# Enterolactone sulfate

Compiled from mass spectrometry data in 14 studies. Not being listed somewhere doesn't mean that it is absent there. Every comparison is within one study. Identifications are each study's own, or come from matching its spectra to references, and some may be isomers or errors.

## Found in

- blood serum (Mus musculus) — 5 studies
- urine (Homo sapiens) — 2 studies
- blood plasma (Homo sapiens) — 2 studies
- colostrum (Homo sapiens) — 1 study
- feces (Homo sapiens) — 1 study
- meconium (Homo sapiens) — 1 study
- cecal contents (Mus musculus) — 1 study
- gastrocnemius muscle (Mus musculus) — 1 study
- blood plasma (Mus musculus) — 1 study
- placenta (Mus musculus) — 1 study
- fetal serum (Mus musculus) — 1 study
- liver (Mus musculus) — 1 study
- feces (Mus musculus) — 1 study

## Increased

- liver of C57BL/6 mice; postnatal day 56 vs postnatal day 21, vehicle-treated: 3.5x (n=6)

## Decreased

- serum of male C57BL/6 mice; intratracheal LPS (8 h) vs saline: 4.4x (n=5)
- urine (spot and 24-h) of adults in an inpatient feeding trial; ultra-processed diet vs unprocessed diet (2 weeks each, crossover): 3.3x (n=20)